# Metabolites detected in human urine from Hunner-type interstitial cystitis patients and healthy controls (HILIC, negative ion mode)

Urine was collected from people with Hunner-type interstitial cystitis/bladder pain syndrome, a chronic bladder disorder marked by pelvic pain, urgency and frequency with visible inflammatory lesions (Hunner lesions) of the bladder wall, and from healthy controls. Samples were deproteinized with cold methanol/acetonitrile and profiled by untargeted hydrophilic-interaction liquid chromatography with high-resolution tandem mass spectrometry in negative ion mode. Compounds were identified against an in-house library of authentic standards. The list covers all participants together.

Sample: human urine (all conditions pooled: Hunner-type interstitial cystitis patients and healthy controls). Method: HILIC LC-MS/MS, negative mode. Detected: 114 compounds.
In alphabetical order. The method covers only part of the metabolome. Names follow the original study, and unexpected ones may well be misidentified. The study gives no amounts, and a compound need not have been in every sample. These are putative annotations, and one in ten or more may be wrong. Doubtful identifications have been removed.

* 1-Methylguanosine
* 1-Methyluric acid
* 1-Methylxanthine
* 2-Furoylglycine
* 2-Hydroxy-3-methylbutyric acid
* 2-Hydroxyphenylacetic acid
* 2-Methyl-3-hydroxybutyric acid
* 2-Methylguanosine
* 3-(3-Hydroxyphenyl)propanoic acid
* 3-Aminoisobutyric acid
* 3-Hydroxy-3-methylglutaric acid
* 3-Hydroxybutyric acid
* 3-Methoxy-4-hydroxyphenylglycol sulfate
* 3-Methyl-2-oxobutanoic acid
* 3-Methylcrotonylglycine
* 3-Methylhistidine
* 4-Hydroxybenzoic acid
* 4-Pyridoxic acid
* 5'-Methylthioadenosine
* 5-Hydroxyindoleacetic acid
* 6'-Sialyllactose
* Acesulfame
* Acetaminophen
* Acetaminophen sulfate
* Adenine
* Anserine
* Arabinonic acid
* Benzoic acid
* cAMP
* CAR 6:0-DC
* Carnosine
* Catechol
* Cinnamoylglycine
* cis-Aconitic acid
* Citramalic acid
* Citric acid
* Creatine
* Creatinine
* Dehydroepiandrosterone sulfate
* Dihydrouracil
* Epiandrosterone glucuronide
* Epiandrosterone sulfate
* Ethylmalonic acid
* Fucose
* Galactitol
* Galacturonic acid
* gamma-Glu-Val
* Gentisic acid
* Glucaric acid
* Gluconic acid
* Glucuronic acid
* Glutaric acid
* Glutarylcarnitine
* Glyceric acid
* Glycerol 3-phosphate
* Glycerophosphoethanolamine
* Glycocholic acid
* Glycodeoxycholic acid
* Glycolic acid
* Guanidinosuccinic acid
* Hippuric acid
* Histidine
* Homocitrulline
* Homovanillic acid
* Homovanillic acid sulfate
* Indole-3-acetic acid
* Indolelactic acid
* Indoxyl sulfate
* Isobutyrylglycine
* Isovalerylglycine
* Kynurenic acid
* Malic acid
* Mevalonic acid
* N-Acetylaspartic acid
* N-Acetylglutamic acid
* N-Acetylglutamine
* N-Acetylhistamine
* N-Acetylhistidine
* N-Acetylneuraminic acid
* N-Acetylserine
* N-Acetyltryptophan
* N-Acetyltyrosine
* N2,N2-Dimethylguanosine
* N4-Acetylcytidine
* Neopterin
* Orotidine
* Pantothenic acid
* Phenol
* Phenyl glucuronide
* Phenylacetylglutamine
* Phenylacetylglycine
* Phenylalanine
* Pimelic acid
* Pro-Hyp
* Protocatechuic acid
* Pseudouridine
* Pyroglutamic acid
* Pyruvic acid
* Salicylic acid
* Serine
* Suberic acid
* Tartaric acid
* Taurine
* Taurolithocholic acid 3-sulfate
* Testosterone glucuronide
* Threitol
* Threonic acid
* Thymine
* Tryptophan
* Uracil
* Uridine
* Xanthosine
* Xylitol
* Xylose

Many entries are typical urinary excretion products, including gut-microbial co-metabolites such as hippuric acid, indoxyl sulfate, phenylacetylglutamine and phenylacetylglycine, along with glucuronide and sulfate conjugates of steroids such as DHEA sulfate and epiandrosterone glucuronide. Several compounds come from outside the body: acetaminophen and its sulfate from the analgesic, acesulfame from artificial sweetener, and tartaric acid and 2-furoylglycine from food. Conjugated bile acids, glycocholic, glycodeoxycholic and sulfated taurolithocholic acid, are also among the identifications.